**Metabolites in root exudates of Haloxylon ammodendron seedlings**

Haloxylon ammodendron (saxaul) is a drought-tolerant shrub of Central Asian deserts. Root exudates were collected from laboratory-grown seedlings, some under drought stress and some given GR24, a synthetic strigolactone analogue that acts like a plant hormone. The exudates were then profiled by untargeted liquid chromatography–mass spectrometry in negative ion mode. The samples from all drought and GR24 conditions are considered together here.

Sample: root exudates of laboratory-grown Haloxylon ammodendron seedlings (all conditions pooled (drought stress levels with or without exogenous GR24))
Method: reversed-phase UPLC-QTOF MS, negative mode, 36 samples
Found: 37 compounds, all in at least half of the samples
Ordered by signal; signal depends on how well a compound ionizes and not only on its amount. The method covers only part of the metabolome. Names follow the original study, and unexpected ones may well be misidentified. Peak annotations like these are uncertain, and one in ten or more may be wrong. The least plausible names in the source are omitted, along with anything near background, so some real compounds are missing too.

Palmitic acid
Citric acid
Lauric acid
Myristic acid
Azelaic acid
Xylose
Syringic acid
FA 16:1
Caffeic acid
Lactic acid
Gluconic acid
4-Hydroxybenzaldehyde
Ribose
Allantoin
FA 18:2
Guanosine
Phenylalanine
Thymidine
Sucrose
Vanillic acid
Vanillin
Inosine
4-Hydroxybenzoic acid
Adenosine
Pyroglutamic acid
Glucose
Xanthosine
Phenylacetic acid
Tryptophan
2-Hydroxy-3-methylbutyric acid
Malic acid
Xanthine
Leu-Val
Leu-Glu
MGDG 16:0_18:2
Hypoxanthine
LPE 16:0

Free saturated fatty acids (palmitic, lauric, myristic) and citric acid give the strongest signals, and organic acids of this kind are typical root exudate components. Lower down are several phenolic acids and aldehydes (syringic, caffeic, vanillic and 4-hydroxybenzoic acids, vanillin), along with sugars and nucleosides. Free fatty acids in dilute exudates can partly come from plastics and solvents, so their high rank should be read with caution.